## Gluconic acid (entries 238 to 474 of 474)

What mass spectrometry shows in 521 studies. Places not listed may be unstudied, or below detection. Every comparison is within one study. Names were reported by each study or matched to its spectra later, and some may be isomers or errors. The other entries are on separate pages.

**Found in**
- leaf (Nicotiana benthamiana) — 1 study
- leaf (Nicotiana tabacum with Bacillus velezensis) — 1 study
- root (Nicotiana tabacum) — 1 study
- developing grain (Oryza sativa) — 1 study
- leaf (Oryza sativa) — 1 study
- seed (Oryza sativa) — 1 study
- seedling shoot (Oryza sativa) — 1 study
- leaf (Osmanthus fragrans) — 1 study
- blood plasma (Ovis aries) — 1 study
- blood serum (Ovis aries) — 1 study
- colonic contents (Ovis aries) — 1 study
- rumen contents (Ovis aries) — 1 study
- milk (Ovis aries) — 1 study
- root (Paeonia lactiflora) — 1 study
- feces (Panthera tigris altaica) — 1 study
- rhizome (Paris fargesii) — 1 study
- rhizome (Paris forrestii) — 1 study
- rhizome (Paris polyphylla) — 1 study
- rhizome (Paris polyphylla var. yunnanensis) — 1 study
- hepatopancreas (Penaeus vannamei) — 1 study
- mycelium (Penicillium italicum) — 1 study
- root (Peucedanum praeruptorum) — 1 study
- stem (Peucedanum praeruptorum) — 1 study
- leaf (Peucedanum praeruptorum) — 1 study
- flower (Peucedanum praeruptorum) — 1 study
- fruit (Peucedanum praeruptorum) — 1 study
- cultured cells (Phaeodactylum tricornutum) — 1 study
- leaf (Piper sarmentosum) — 1 study
- flower (Piper sarmentosum) — 1 study
- fruit (Piper sarmentosum) — 1 study
- root (Piper sarmentosum) — 1 study
- stem (Piper sarmentosum) — 1 study
- leaf (Populus deltoides) — 1 study
- phloem (Populus deltoides) — 1 study
- phloem (Populus tremula) — 1 study
- cambium (Populus tremula) — 1 study
- expanding xylem (Populus tremula) — 1 study
- mature xylem (Populus tremula) — 1 study
- root (Populus x canescens) — 1 study
- root (Populus x canescens with Paxillus involutus) — 1 study
- stem (Prunus mume) — 1 study
- stem (Prunus mume with Prunus persica) — 1 study
- cultured cells (Prymnesium sp.) — 1 study
- cultured cells (Pseudomonas aeruginosa) — 1 study
- cultured cells (Pseudomonas protegens) — 1 study
- brain (Rattus norvegicus) — 1 study
- colon (Rattus norvegicus) — 1 study
- cecal content (Rattus norvegicus) — 1 study
- callus (Rhododendron bailiense) — 1 study
- bark (Salix integra) — 1 study
- bark (Salix miyabeana) — 1 study
- flower (Salix songarica) — 1 study
- leaf (Salix songarica) — 1 study
- bark (Salix × jiangsuensis) — 1 study
- intestine (Seriola dumerili) — 1 study
- ovary (Solanum lycopersicum) — 1 study
- leaf (Solanum tuberosum) — 1 study
- tuber (Solanum tuberosum) — 1 study
- cultured cells (Streptomyces virginiae) — 1 study
- feces (Sus scrofa) — 1 study
- endometrium (Sus scrofa) — 1 study
- longissimus dorsi muscle (Sus scrofa) — 1 study
- heart (Sus scrofa) — 1 study
- cultured cells (Synechococcus sp.) — 1 study
- feces (Taeniopygia guttata) — 1 study
- pupa (Telenomus remus) — 1 study
- cultured cells (Thalassiosira sp.) — 1 study
- fruiting body (Tremella fuciformis) — 1 study
- grain flour (Triticum aestivum) — 1 study
- anther (Triticum aestivum with Fusarium graminearum) — 1 study
- seed (Vicia faba) — 1 study
- flower (Vitex negundo) — 1 study
- stem (Vitex negundo) — 1 study
- leaf (Vitex negundo) — 1 study
- leaf (Vitis vinifera) — 1 study
- berry (Vitis vinifera) — 1 study
- leaf (Zea mays) — 1 study
- agricultural soil (microbial community) — 1 study
- fermented mung bean sour liquid (microbial community with Vigna radiata) — 1 study
- grassland soil (microbial community) — 1 study
- rhizosphere soil (microbial community with Nicotiana tabacum with Glycine max) — 1 study
- compost (microbial community) — 1 study
- enrichment culture (microbial community) — 1 study
- compost (microbial community with Agaricus bisporus) — 1 study
- rhizosphere (microbial community with Nicotiana tabacum) — 1 study
- fermented vegetable (microbial community with Brassica napus with Allium chrysanthum) — 1 study
- supragingival dental plaque (microbial community with Homo sapiens) — 1 study
- rhizosphere soil (microbial community with Glycine max) — 1 study

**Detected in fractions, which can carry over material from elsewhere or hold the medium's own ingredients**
- cultured cells, culture medium (Enterococcus faecalis) — 2 studies
- cultured cells, culture medium (Enterococcus faecium) — 2 studies
- root exudate, root exudates (Achillea millefolium) — 1 study
- cultured cells, extracellular vesicles (Alicyclobacillus acidoterrestris) — 1 study
- root exudate, root exudates (Alopecurus pratensis) — 1 study
- cell suspension culture, soluble fraction (Arabidopsis thaliana) — 1 study
- seedling, exudate (Arabidopsis thaliana) — 1 study
- root exudate, root exudates (Arrhenatherum elatius) — 1 study
- cultured cells, culture medium (Aspergillus fumigatus) — 1 study
- cultured cells, culture medium (Bacillus sp. HC-1) — 1 study
- cultured cells, culture medium (Bacillus subtilis) — 1 study
- duodenum, mucus (Camelus bactrianus) — 1 study
- jejunum, mucus (Camelus bactrianus) — 1 study
- ileum, mucus (Camelus bactrianus) — 1 study
- root exudate, root exudates (Dactylis glomerata) — 1 study
- culture medium (Escherichia coli) — 1 study
- root exudate, root exudates (Galium mollugo) — 1 study
- root exudate, root exudates (Galium verum) — 1 study
- cultured cells, culture medium (Gordonia sp. HAEJ-1) — 1 study
- root exudate (Haloxylon ammodendron) — 1 study
- urine, extracellular vesicles (Homo sapiens) — 1 study
- red blood cells, erythrocytes (Homo sapiens) — 1 study
- HepaRG cells, culture medium (Homo sapiens) — 1 study
- cultured cells, culture medium (Klebsiella aerogenes) — 1 study
- cultured cells, culture medium (Lacticaseibacillus rhamnosus) — 1 study
- cultured cells, culture medium (Leucobacter sp. HA-1 with Bacillus sp. HC-1) — 1 study
- cultured cells, culture medium (Leucobacter sp. HA-1 with Gordonia sp. HAEJ-1) — 1 study
- cultured cells, culture medium (Limosilactobacillus fermentum) — 1 study
- root exudate, root exudates (Lolium perenne) — 1 study
- proximal colon, mucus (Mus musculus) — 1 study
- MSIE cells, culture medium (Mus musculus) — 1 study
- root, root exudates (Musa acuminata) — 1 study
- root exudate, root exudates (Plantago lanceolata) — 1 study
- root exudate, root exudates (Poa pratensis) — 1 study
- root exudate, root exudates (Ranunculus acris) — 1 study
- cultured cells, culture medium (Rhizopus microsporus) — 1 study
- cultured cells, culture medium (Staphylococcus epidermidis) — 1 study
- cultured cells, culture medium (Streptomyces sp. HU2014) — 1 study

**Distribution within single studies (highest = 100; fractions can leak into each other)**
- Vitex negundo: flower 100, stem 21, leaf 18
- Populus tremula: expanding xylem 100, mature xylem 81, phloem 58, cambium 40
- Homo sapiens: red blood cells 100, blood 69, blood plasma 12
- Homo sapiens: red blood cells 100, blood 74, blood plasma 7

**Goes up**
- surgically resected human ascending aorta tissue | thoracic aortic aneurysm vs non-diseased aorta | 2.2-fold (n=21)
- blood serum of adults | anemia of chronic renal failure vs healthy controls | 4-fold (n=20)
- serum of adult sepsis patients | carbapenem-susceptible K. pneumoniae sepsis vs culture-negative sepsis | 2.3-fold (n=15)
- serum of Sprague-Dawley rats | podophyllotoxin (20 mg/kg/day) vs control | 1.7-fold (n=7)
- blood serum of adult male C57BL/6J mice | high-fat diet vs standard diet, NQO1 transgenic | 1.8-fold (n=5)
- mid-brain segment including basal ganglia of C57BL/6 mice | postnatal day 56 vs postnatal day 21, vehicle-treated | 1.7-fold (n=6)
- cecal contents of female C57BL/6N mice | DSS-induced colitis vs normal control | 6.5-fold (n=6)
- colonies of Bacillus siamensis BT-9-1 grown on YM agar | saline-alkali stress (pH 8.5, 0.5% NaCl) vs normal medium | 2-fold (n=3)
- Candida glabrata cells cultured in DMEM for 3 h | 1 mM L-asparagine vs unsupplemented, both ASN2 deletion | 11-fold (n=6)
- cells of Klebsiella pneumoniae clinical isolate KPC2 vs cells of Klebsiella pneumoniae clinical isolate AJ218 | strain KPC2 vs strain AJ218, both in RPMI 1640 medium | 23-fold (n=6)
- Pseudomonas putida DOT-T1E efflux pump mutant cells (DOT-T1E-PS28 and DOT-T1E-18, pooled) grown in LB medium | toluene vapour pre-exposure plus 0.1% toluene shock (60 min) vs no toluene, in efflux pump mutants | 1.8-fold (n=8)
- definitive endoderm cells differentiated from human pluripotent stem cells vs human pluripotent stem cells | definitive endoderm vs pluripotent stem cells, wild type | 1.6-fold (n=8)
- mucus layer scraped from the distal colon of mice | 4-day antibiotics vs untreated, distal colon | 2.8-fold (n=8)
- feces of mice | cefoperazone in drinking water vs clean water | 98-fold (n=5)
- feces of female C57BL/6J mice | oral live C. muridarum vs SPG control, day 7 | 1.8-fold (n=6)
- feces of female C57BL/6J mice | live vs heat-inactivated oral C. muridarum, day 7 | 2-fold (n=6)
- feces of C57BL/6J mice | DSS-induced colitis vs control | 2-fold (n=5)
- feces of adult C57BL/6J mice | DSS-induced colitis vs untreated control | 3.6-fold (n=8)
- colonic and rectal feces of neonatal Wistar rats | hypoxic-ischemic brain damage vs sham surgery, both given saline | 5.5-fold (n=6)
- feces of female C57BL/6J mice | antibiotic treatment vs untreated | 260-fold (n=8)
- fruit of cultivated strawberry (Fragaria x ananassa 'Benihoppe') | white vs full red stage, FaCMT3 mutant fruit | 1.6-fold (n=6)
- heads of mixed-sex adult Drosophila melanogaster on the iso31 background | redeye mutant vs iso31 control | 2.6-fold (n=5)
- left ventricular myocardium of male C57BL/6J mice | myocardial ischemia-reperfusion (infarct border zone) vs sham | 1.6-fold (n=8)
- leaves of field-grown rice during grain filling | 30 vs 15 days after flowering, ambient temperature | 3-fold (n=6)
- leaves of field-grown Vitis vinifera 'Malvasia Fina' vines | esca chlorotic leaves vs healthy vines | 2.3-fold (n=6)
- leaves of field-grown Vitis vinifera 'Malvasia Fina' vines | esca scorched leaves vs healthy vines | 3.8-fold (n=6)
- leaves of field-grown Vitis vinifera 'Malvasia Fina' vines | esca scorched vs chlorotic leaves | 1.6-fold (n=6)
- leaves of 5-week-old Arabidopsis thaliana plants (Col-0 background) | P. syringae DC3000 vs mock (72 h), wild type Col-0 | 1.6-fold (n=4)
- leaves of 5-week-old Arabidopsis thaliana plants (Col-0 background) | P. syringae DC3000 vs mock (72 h), med18 mutant | 1.6-fold (n=4)
- leaves of 5-week-old Arabidopsis thaliana plants (Col-0 background) | P. syringae DC3000 vs mock (72 h), cdk8 mutant | 2.9-fold (n=4)
- left ventricle of 8-week-old C57BL/6J mice | muscle-specific Sdhaf4 knockout vs floxed littermate control | 3.1-fold (n=7)
- liver of adult male C57BL/6J mice | high-fat diet vs standard diet, NQO1 transgenic | 2.7-fold (n=5)
- human MCF-7 breast cancer cells | methylation-defective PKM2 (3RK) vs wild-type PKM2, both re-expressed in PKM2 knockout cells | 1.8-fold (n=4)
- mucus layer scraped from the mid colon of mice | 4-day antibiotics vs untreated, mid colon | 19-fold (n=8)
- mucus layer scraped from the proximal colon of mice | 4-day antibiotics vs untreated, proximal colon | 9.7-fold (n=8)
- roots of field-grown Medicago sativa (alfalfa) on saline-alkali soil | October (5 °C soil, cold acclimation) vs September (20 °C soil), cv. Zhaodong | 1.7-fold (n=4)
- roots of Cucurbita pepo cv. Xinhu 105 seedlings | 200 mM NaCl vs water (1 day) | 2-fold (n=3)
- roots of alfalfa (Medicago sativa) seedlings | 7 d drought vs well watered, cultivar Ganon 3 | 5.4-fold (n=6)
- developing seeds of Vicia faba | 45 vs 30 days after anthesis, vegetable cultivar TongCanXian No.7 | 5.1-fold (n=6)
- developing seeds of Vicia faba | vegetable cultivar TongCanXian No.7 vs grain cultivar QiDou No.2, both at 45 days after anthesis | 3-fold (n=6)
- skin biopsies from the lower leg of older human adults | acute wound edge day 1 vs unwounded skin | 4-fold (n=13)
- skin biopsies from the lower leg of older human adults | acute wound edge day 7 vs unwounded skin | 11-fold (n=13)
- skin biopsies from the lower leg of older human adults | chronic venous ulcer edge vs unwounded skin | 2.8-fold (n=9)
- Giardia duodenalis trophozoites | Giardiavirus-infected vs GLV-free WB trophozoites | 2.9-fold (n=3)
- urine of female C57BL/6 mice | TCDD 10 µg/kg vs sesame oil vehicle (every 4 days, day 26) | 1.5-fold (n=5)
- filter-sterilized spent whey from cow milk fermented by Lactococcus lactis kefir isolates | Acetobacter fabarum vs mock inoculation of L. lactis spent whey (72 h) | 5-fold (n=12)
- filter-sterilized spent whey from cow milk fermented by Lactococcus lactis kefir isolates | Acetobacter ghanensis vs mock inoculation of L. lactis spent whey (72 h) | 5.3-fold (n=12)
- filter-sterilized spent whey from cow milk fermented by Lactococcus lactis kefir isolates | Acetobacter fabarum vs mock inoculation of L. lactis spent whey (24 h) | 3.9-fold (n=12)
- filter-sterilized spent whey from cow milk fermented by Lactococcus lactis kefir isolates | Acetobacter ghanensis vs mock inoculation of L. lactis spent whey (24 h) | 3.5-fold (n=12)
- bodies (thorax and abdomen) of adult male Drosophila melanogaster (w1118CS) | refed with glucose (1 h) vs fasted, on control diet | 4-fold (n=5)

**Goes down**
- EDTA blood plasma of adults | transplant recipients at acute GvHD onset vs healthy sibling donors | 2.4-fold (n=12)
- blood plasma of healthy young human volunteers | 58 h vs 10 h fasting | 1.7-fold (n=4)
- blood serum of 87-week-old female C57BL/6J mice | calorie restriction (fasted overnight) vs ad libitum feeding (not fasted) | 1.7-fold (n=8)
- brain of mouse embryos in late gestation | embryonic day 19.5 vs 15.5 | 1.5-fold (n=6)
- cecal contents of female C57BL/6N mice | Lactobacillus xujianguonis HT111-2 vs no treatment, both with DSS colitis | 5.8-fold (n=6)
- conditioned MRS medium of Lacticaseibacillus rhamnosus M2b cultures | uric acid (6400 µmol/L, 48 h) vs MRS medium alone | 7-fold (n=6)
- Candida glabrata cells cultured in DMEM for 3 h | ASN2 deletion vs wild type | 10-fold (n=6)
- DMEM/F12 culture medium | E. coli-conditioned vs fresh DMEM/F12 medium | 2.3-fold (n=5)
- embryos of developing Juglans mandshurica fruit | 50 vs 30 days after pollination | 3.2-fold (n=3)
- embryos of developing Juglans mandshurica fruit | 70 vs 30 days after pollination | 10-fold (n=3)
- embryos of developing Juglans mandshurica fruit | 90 vs 30 days after pollination | 28-fold (n=3)
- feces of C57BL/6J mice | Fu brick tea polysaccharides vs untreated, both with DSS-induced colitis | 2.4-fold (n=5)
- feces of adult C57BL/6J mice | preventive D-lactate-free probiotic vs none, both with DSS colitis | 4.7-fold (n=10)
- feces of adult C57BL/6J mice | therapeutic D-lactate-free probiotic vs none, both with DSS colitis | 5.5-fold (n=10)
- flash-frozen stool of human infants admitted to neonatal intensive care | second vs first sampling time point (about 3 weeks later) | 45-fold (n=16)
- colonic and rectal feces of neonatal Wistar rats | sodium butyrate vs saline for 2 weeks, both after hypoxic-ischemic brain damage | 1.7-fold (n=6)
- mung bean sour liquid, a traditionally fermented food | 6 h vs 1 h of fermentation | 1.5-fold (n=6)
- mung bean sour liquid, a traditionally fermented food | 12 h vs 1 h of fermentation | 4.4-fold (n=6)
- mung bean sour liquid, a traditionally fermented food | 24 h vs 1 h of fermentation | 5.1-fold (n=6)
- Huang Suan fermented vegetable made from young rapeseed pods and Allium chrysanthum | fermentation day 5 vs day 0 | 19-fold (n=3)
- Huang Suan fermented vegetable made from young rapeseed pods and Allium chrysanthum | fermentation day 10 vs day 0 | 13-fold (n=3)
- Huang Suan fermented vegetable made from young rapeseed pods and Allium chrysanthum | fermentation day 15 vs day 0 | 13-fold (n=3)
- Huang Suan fermented vegetable made from young rapeseed pods and Allium chrysanthum | fermentation day 20 vs day 0 | 13-fold (n=3)
- dehusked grain of Hassawi red rice (Oryza sativa) | hd4 mutant vs wild type | 7.2-fold (n=3)
- dehusked grain of Hassawi red rice (Oryza sativa) | multiplex Hd2/Hd4/Hd5/GS3/GN1a/Sd1 mutant vs wild type | 4.7-fold (n=3)
- hindguts of gnotobiotic Apis mellifera carnica worker bees | colonized with full BeeCom vs microbiota-deprived | 36-fold (n=10)
- leaves of field-grown rice during grain filling | elevated temperature vs ambient, 30 days after flowering | 1.8-fold (n=6)
- leaves (7th leaf, midrib removed, at flower budding) of cigar tobacco Nicotiana tabacum cultivar Haiyan 101 | calcium and magnesium deficiency vs complete Hoagland's solution | 1.6-fold (n=6)
- leaves of 5-week-old Arabidopsis thaliana plants (Col-0 background) | med16 mutant vs wild type, both 72 h after P. syringae infection | 1.9-fold (n=4)
- liver of C57BL/6 mice | postnatal day 56 vs postnatal day 21, vehicle-treated | 1.6-fold (n=6)
- resected lung tissue from patients with early-stage lung adenocarcinoma | early-stage lung adenocarcinoma tumour vs paired normal adjacent tissue | 1.7-fold (n=65)
- lyophilized dairy products made from cow's milk | yogurt (fermented) vs non-fermented milk | 1.8-fold (n=5)
- ovaries of Solanum lycopersicum cv. Micro-Tom plants | pollinated vs unpollinated, 4 days after anthesis, wild type | 1.6-fold (n=6)
- roots of Nicotiana tabacum plants grown in rhizoboxes | chemical plus bio-organic fertilizer vs chemical fertilizer alone | 2.1-fold (n=3)
- roots of Nicotiana tabacum plants grown in rhizoboxes | chemical plus organic fertilizer vs chemical fertilizer alone | 1.6-fold (n=3)
- roots of alfalfa (Medicago sativa) seedlings | 1 d rewatering after drought vs drought, cultivar Ganon 3 | 2.9-fold (n=6)
- roots of alfalfa (Medicago sativa) seedlings | 5 d rewatering after drought vs drought, cultivar Ganon 3 | 2.9-fold (n=6)
- roots of alfalfa (Medicago sativa) seedlings | 1 d rewatering after drought vs drought, cultivar WL168 | 2.1-fold (n=6)
- roots of alfalfa (Medicago sativa) seedlings | drought-resistant WL168 vs drought-sensitive Ganon 3, both after 7 d drought | 2.2-fold (n=6)
- rumen fluid of Holstein heifers | summer heat stress vs normal period, heifers | 4.8-fold (n=6)
- rumen fluid of lactating Holstein cows vs rumen fluid of Holstein growing heifers | lactating cows vs growing heifers, normal period | 4.3-fold (n=6)
- developing grains of Oryza sativa japonica cv. Nipponbare | 42 vs 28 days after flowering, cv. Nipponbare | 2.1-fold (n=4)
- mature grains of Amaranthus cruentus | cultivar Hopi Red Dye vs Golden Giant | 5.3-fold (n=3)
- whole 11-day-old Arabidopsis thaliana seedlings grown on agar plates | ahp2,3,5 triple mutant vs wild type, both 200 mM NaCl for 24 h | 6.7-fold (n=3)
- Toxoplasma gondii RH tachyzoites grown in human foreskin fibroblasts and harvested on ice | Kelch13/EPS15/PPG1 triple knockdown vs parental TIR1, both 36 h auxin | 2.1-fold (n=3)
- bodies (thorax and abdomen) of adult male Drosophila melanogaster (w1118CS) | high sugar diet (7 days) vs control diet, both refed with glucose | 7.1-fold (n=5)

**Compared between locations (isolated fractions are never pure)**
- Homo sapiens | plasma vs whole blood | 7.5-fold lower (n=4)
- brain tissue (cortex, hippocampus and thalamus) of male C57BL/6J mice | ipsilateral vs contralateral hemisphere, 1 day after stroke | 1.8-fold higher (n=7)
- Mus musculus | colonic vs duodenal contents, control mice | 2.2-fold lower (n=6)
- tangential cryosections of the stem wood-forming zone of mature Populus tremula trees | expanding xylem vs cambium | 2.7-fold higher (n=5)
- Vitex negundo | flower vs stem | 4.6-fold higher (n=3)
- Vitex negundo | flower vs leaf | 5.4-fold higher (n=3)
- Mus musculus | induced renal tubular epithelial cells vs the embryonic fibroblasts they were reprogrammed from, both untreated | 1.7-fold lower (n=3)
- Mus musculus | liver vs dorsal skin, both after ethanol alone | 6.4-fold higher (n=3)
- Homo sapiens | red blood cells vs plasma, after 10 h fasting | 10-fold higher (n=4)
- Homo sapiens | red blood cells vs plasma | 4.2-fold higher (n=3)
- Homo sapiens | red blood cell fraction vs plasma | 15-fold higher (n=4)